Title: Lipids detected in negative ion mode in human HCT116 colorectal cancer cells carrying a control vector

HCT116 is a human colorectal carcinoma cell line widely used in cancer biology. These cells carried an empty control vector and served as the reference in a study of the fatty-acid oxidation enzyme ECI2. Lipids were measured by targeted liquid chromatography–tandem mass spectrometry in negative ion mode, which suits phospholipids and free fatty acids.

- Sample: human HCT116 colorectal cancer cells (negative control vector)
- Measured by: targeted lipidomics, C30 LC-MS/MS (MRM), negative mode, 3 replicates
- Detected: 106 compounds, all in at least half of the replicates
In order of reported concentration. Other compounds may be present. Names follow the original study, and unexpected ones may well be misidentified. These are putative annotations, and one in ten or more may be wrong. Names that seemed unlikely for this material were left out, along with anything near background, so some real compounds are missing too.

PC 16:0_18:1; PC 18:1_18:1; PS 18:0_18:1; PC 16:0_16:1; PC 16:0_16:0; PE 18:1_18:1; PC 16:1_18:1; PS 16:0_18:1; PC 16:1_16:1; PE 18:0_18:1; PC 18:0_18:1; PS 18:0_18:2; PC 18:1_20:1; PC 18:1_18:2.
PE O-16:1_18:1; PC 16:0_18:2; PC 14:0_16:0; PC 16:0_20:1; PE 18:1_18:2; PE 16:1_18:1; PE O-16:1_20:4; PS 18:0_18:0; PE 16:0_18:1; PS 18:0_20:3; PC 16:0_18:0; PS 18:0_22:5; PC 14:0_16:1; PA 18:1_18:1.
PC 16:1_18:2; PE O-16:1_22:5; PE O-18:1_18:1; FA 18:1; PA 16:1_18:1; PA 16:0_18:1; PE O-18:1_20:4; PE 18:1_20:3; PS 16:0_18:0; PA 16:0_18:0; PS 18:0_22:6; PE 16:0_18:2; PS 18:0_20:4; PA 16:0_16:1.
PA 16:0_16:0; PC 15:0_18:1; PE O-16:0_18:1; PE 18:0_20:4; PC 18:1_20:4; PE 16:0_16:1; PS 18:0_22:4; Stearic acid; FA 20:1; PC 16:0_20:4; Palmitic acid; PE O-18:1_22:5; LPG 18:1; PE 18:0_22:4.
PE O-16:0_20:4; PE O-16:1_22:6; PE O-18:1_22:4; PE 16:0_20:4; PA 18:1_18:2; PE 18:1_22:6; PC 15:0_16:0; PC 18:0_20:3; PC 16:0_22:4; PE O-18:1_22:6; PE 18:0_20:3; PE 18:0_22:6; PE 16:0_18:0; PC 18:0_20:4.
PC 18:1_22:4; LPI 18:1; FA 18:2; PA 18:0_22:6; PE O-18:0_20:4; PE 18:1_22:5; PE 18:1_20:4; PC 18:1_22:6; FA 24:1; CerP 18:1;O2/16:0; LPI 18:0; PE 18:0_22:5; FA 16:1; Myristic acid.
PC 18:1_22:5; PC 16:0_22:6; FA 20:2; PE O-18:0_18:1; PC 18:0_22:4; Behenic acid; PE 16:0_22:6; PA 18:0_20:4; LPG 16:0; LPS 18:0; PE 16:0_22:5; Lignoceric acid; LPI 16:0; LPS 18:1.
Pentadecanoic acid; FA 22:4; FA 22:5; LPI 20:4; FA 20:3; FA 20:4; LPG 18:0; LPA 16:0.

Phosphatidylcholines and phosphatidylserines head the list, led by PC 16:0_18:1, PC 18:1_18:1 and PS 18:0_18:1. Saturated and monounsaturated chains of 16 and 18 carbons dominate, as expected for cells in culture. Ether-linked PE species such as PE O-16:1_18:1 and PE O-16:1_20:4 also appear among the more abundant rows.